# Dimethylglycine

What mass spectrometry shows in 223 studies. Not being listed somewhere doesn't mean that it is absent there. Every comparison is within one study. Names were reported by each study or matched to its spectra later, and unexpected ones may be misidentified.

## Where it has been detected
feces (Mus musculus) | 23 studies
blood plasma (Homo sapiens) | 20 studies
blood serum (Mus musculus) | 18 studies
liver (Mus musculus) | 15 studies
blood serum (Homo sapiens) | 14 studies
feces (Homo sapiens) | 14 studies
urine (Homo sapiens) | 7 studies
blood plasma (Mus musculus) | 7 studies
blood serum (Rattus norvegicus) | 5 studies
heart (Mus musculus) | 4 studies
colon contents (Mus musculus) | 3 studies
gastrocnemius muscle (Mus musculus) | 3 studies
brain (Mus musculus) | 3 studies
blood serum (Gallus gallus) | 2 studies
cecal contents (Gallus gallus) | 2 studies
nasal lavage fluid (Homo sapiens) | 2 studies
U2OS cells (Homo sapiens) | 2 studies
breast milk (Homo sapiens) | 2 studies
MDA-MB-231 cells (Homo sapiens) | 2 studies
intestinal contents (Mus musculus) | 2 studies
cecal contents (Mus musculus) | 2 studies
liver tumor (Mus musculus) | 2 studies
cerebral cortex (Mus musculus) | 2 studies
quadriceps muscle (Mus musculus) | 2 studies
kidney (Mus musculus) | 2 studies
blood plasma (Rattus norvegicus) | 2 studies
feces (Rattus norvegicus) | 2 studies
blood serum (Sus scrofa) | 2 studies
seed (Amaranthus caudatus) | 1 study
seed (Amaranthus cruentus) | 1 study
seed (Amaranthus hypochondriacus) | 1 study
whole body (Anopheles coluzzii with Plasmodium falciparum) | 1 study
whole larva (Bombyx mori) | 1 study
lung (Bos grunniens) | 1 study
rumen fluid (Bos taurus) | 1 study
blood serum (Bos taurus) | 1 study
copepodite (Calanus helgolandicus with Calanus finmarchicus) | 1 study
blood plasma (Canis lupus familiaris) | 1 study
semen (Capra hircus) | 1 study
rumen fluid (Capra hircus) | 1 study
CHO cells (Cricetulus griseus) | 1 study
xylem (Dalbergia odorifera) | 1 study
blood plasma (Equus caballus) | 1 study
cultured cells (Escherichia coli) | 1 study
feces (Felis catus) | 1 study
lung (Gallus gallus) | 1 study
lung (Gallus gallus with Avian orthoavulavirus 1) | 1 study
seminal plasma (Gallus gallus) | 1 study
cecum (Gallus gallus) | 1 study
HEK293 cells (Homo sapiens) | 1 study
liver (Homo sapiens) | 1 study
colon (Homo sapiens) | 1 study
vaginal secretion (Homo sapiens) | 1 study
colostrum (Homo sapiens) | 1 study
HK-2 cells (Homo sapiens) | 1 study
THLE-2 cells (Homo sapiens) | 1 study
synovial fluid (Homo sapiens) | 1 study
tear fluid (Homo sapiens) | 1 study
bronchial epithelial lining fluid (Homo sapiens) | 1 study
sputum (Homo sapiens) | 1 study
Ramos cells (Homo sapiens) | 1 study
B cells (Homo sapiens with Human gammaherpesvirus 4) | 1 study
skin (Homo sapiens) | 1 study
patient-derived xenograft tumor (Homo sapiens with Mus musculus) | 1 study
breast tumor (Homo sapiens) | 1 study
meconium (Homo sapiens) | 1 study
leukocytes (Homo sapiens) | 1 study
blood plasma (Homo sapiens with Trypanosoma brucei) | 1 study
saliva (Homo sapiens) | 1 study
MCF-7 cells (Homo sapiens) | 1 study
glioblastoma xenograft (Homo sapiens with Mus musculus) | 1 study
regulatory T cells (Homo sapiens) | 1 study
ascending aorta (Homo sapiens) | 1 study
colorectum (Homo sapiens) | 1 study
THP-1 cells (Homo sapiens) | 1 study
pancreas (Homo sapiens) | 1 study
Panc 10.05 cells (Homo sapiens) | 1 study
ISE6 cells (Ixodes scapularis) | 1 study
ISE6 cells (Ixodes scapularis with Anaplasma phagocytophilum) | 1 study
ISE6 cells (Ixodes scapularis with Borrelia burgdorferi) | 1 study
ISE6 cells (Ixodes scapularis with Rickettsia buchneri) | 1 study
anterior insular cortex (Macaca fascicularis) | 1 study
parietal cortex (Macaca fascicularis) | 1 study
primary visual cortex (Macaca fascicularis) | 1 study
feces (Mus musculus with Romboutsia ilealis) | 1 study
bone marrow-derived dendritic cells (Mus musculus) | 1 study
MPC-5 cells (Mus musculus) | 1 study
hepatocellular carcinoma (Mus musculus) | 1 study
feces (Mus musculus with Rhizopus microsporus) | 1 study
CD4+ T cells (Mus musculus) | 1 study
lung (Mus musculus) | 1 study
J2 macrophages (Mus musculus) | 1 study
J2 macrophages (Mus musculus with Cowpox virus) | 1 study
lens (Mus musculus) | 1 study
epididymal white adipose tissue (Mus musculus) | 1 study
skeletal muscle (Mus musculus) | 1 study
visceral white adipose tissue (Mus musculus) | 1 study
prostate (Mus musculus) | 1 study
placenta (Mus musculus) | 1 study
fetal serum (Mus musculus) | 1 study
embryonic fibroblasts (Mus musculus) | 1 study
bone marrow-derived macrophages (Mus musculus) | 1 study
striatum (Mus musculus) | 1 study
blood serum (Oreochromis niloticus) | 1 study
blood plasma (Oryctolagus cuniculus) | 1 study
grain (Oryza sativa) | 1 study
blood serum (Ovis aries) | 1 study
colonic contents (Ovis aries) | 1 study
colon (Rattus norvegicus) | 1 study
liver (Rattus norvegicus) | 1 study
cecal content (Rattus norvegicus) | 1 study
kidney (Rattus norvegicus) | 1 study
urine (Rattus norvegicus) | 1 study
left ventricle (Rattus norvegicus) | 1 study
NRK-49F cells (Rattus norvegicus) | 1 study
cultured cells (Staphylococcus aureus) | 1 study
Sertoli cells (Sus scrofa) | 1 study
cecal content (Sus scrofa) | 1 study
jejunum (Sus scrofa) | 1 study
heart (Sus scrofa) | 1 study
cultured cells (Thalassiosira pseudonana) | 1 study
salt marsh sediment (microbial community) | 1 study
facial skin (microbial community with Mus musculus) | 1 study
supragingival dental plaque (microbial community with Homo sapiens) | 1 study

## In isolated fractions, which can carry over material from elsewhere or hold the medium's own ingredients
HCE-T cells, culture medium (Homo sapiens) | 1 study
cultured cells, culture medium (Lacticaseibacillus rhamnosus) | 1 study

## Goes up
high-fat diet vs standard diet, wild type [blood serum of adult male C57BL/6J mice]: 1.6x (n=4)
Charles River (hyperparasitemia-susceptible) vs Jackson (resistant) vendor mice [cecal content of 7-week-old female C57BL/6 mice]: 2.2x (n=6)
Envigo (hyperparasitemia-susceptible) vs Jackson (resistant) vendor mice [cecal content of 7-week-old female C57BL/6 mice]: 2.1x (n=6)
human serum vs RPMI medium [Staphylococcus aureus strain BPH2760 cells]: 2.1x (n=6)
human serum vs RPMI medium [Staphylococcus aureus strain BPH2819 cells]: 2.2x (n=6)
human serum vs RPMI medium [Staphylococcus aureus strain BPH2900 cells]: 2.1x (n=6)
human serum vs RPMI medium [Staphylococcus aureus strain BPH2947 cells]: 2.3x (n=6)
human serum vs RPMI medium [Staphylococcus aureus strain BPH2986 cells]: 2.6x (n=6)
pooled human serum vs RPMI medium (2 h) [cells of the clinical Escherichia coli isolate MS14387]: 2.3x (n=5)
live P. distasonis culture vs heat-killed inoculum (24 h in BHI) [BHI culture supernatant of Parabacteroides distasonis NSP007]: 3x (n=3)
DSS-induced colitis vs untreated control [feces of adult C57BL/6J mice]: 3.1x (n=8)
3% DSS colitis (7 days) vs untreated control [feces of male BALB/c mice]: 3x (n=8)
inflammatory bowel disease vs healthy controls [human feces]: 4.6x (n=43)
black rice varieties vs brown rice varieties [mature unmilled grains of Asian rice (Oryza sativa) varieties]: 2.3x (n=4)
unilateral ureteral obstruction (14 days) vs sham, proximal tubule Insig1 knockout [left kidneys of male C57BL/6J mice]: 1.5x (n=5)
postnatal day 3 vs embryonic day 18 [lenses of wild-type C57BL/6J mice]: 3.2x (n=4)
high-fat diet vs standard diet, wild type [liver of adult male C57BL/6J mice]: 1.5x (n=5)
Paris polyphylla var. chinensis vs var. yunnanensis [rhizomes of 4-year-old field-grown Paris polyphylla var. chinensis plants vs rhizomes of 4-year-old field-grown Paris polyphylla var. yunnanensis plants]: 2.1x (n=10)
high-fat diet vs standard diet, wild type [skeletal muscle of adult male C57BL/6J mice]: 1.6x (n=5)

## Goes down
creatine transporter knockout vs wild type, both LPS-stimulated in complete medium [LPS-stimulated bone marrow-derived dendritic cells of mice]: 3.7x (n=3)
M-CSF vs GM-CSF differentiation (7 days) [bone marrow-derived macrophages of C57BL/6J mice]: 4.1x (n=6)
postnatal day 56 vs postnatal day 21, vehicle-treated [mid-brain segment including basal ganglia of C57BL/6 mice]: 3.5x (n=6)
cobalamin limitation vs cobalamin replete, both under saturating light [cultures of the diatom Thalassiosira pseudonana CCMP1335]: 3.6x (n=3)
royal jelly vs no supplement, both on ethanol diet [feces of male C57BL/6J mice]: 2.7x (n=6)
paeonol 50 mg/kg vs vehicle, both with 3% DSS colitis [feces of male BALB/c mice]: 2.8x (n=7)
paeonol 100 mg/kg vs vehicle, both with 3% DSS colitis [feces of male BALB/c mice]: 14x (n=8)
sulfasalazine 500 mg/kg vs vehicle, both with 3% DSS colitis [feces of male BALB/c mice]: 2.7x (n=8)
antibiotic treatment vs untreated [feces of female C57BL/6J mice]: 11x (n=8)
cowpox virus infection (MOI 0.5, 24 h) vs uninfected [immortalized mouse J2 macrophages]: 2.1x (n=6)
treadmill exercise (8 weeks) vs sedentary, both with heart failure [left ventricle of male Sprague-Dawley rats]: 5.7x (n=6)
lethal-dose etomidate vs control [right hepatic lobe of mice]: 1.9x (n=5)
IACS-010759 vs untreated, IACS-responsive PDX [xenografts in Swiss nude mice of an IACS-010759-responsive patient-derived ER+ breast cancer bone metastasis model]: 1.7x (n=5)
antibody staining plus FACS sorting vs direct pelleting [thioglycollate-elicited peritoneal macrophages from C57BL/6 mice]: 2.2x (n=5)
Kelch13 depletion vs parental TIR1, both 36 h auxin [Toxoplasma gondii RH tachyzoites grown in human foreskin fibroblasts and harvested at room temperature]: 5.1x (n=5)
Kelch13/EPS15/PPG1 triple knockdown vs parental TIR1, both 36 h auxin [Toxoplasma gondii RH tachyzoites grown in human foreskin fibroblasts and harvested at room temperature]: 11x (n=5)